# PE 35:3

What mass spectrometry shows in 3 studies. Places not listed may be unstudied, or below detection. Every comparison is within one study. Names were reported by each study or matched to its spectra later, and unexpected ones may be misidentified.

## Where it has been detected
wing (Bombyx mori) [1 study]
young adult (Caenorhabditis elegans) [1 study]
liver (Mus musculus) [1 study]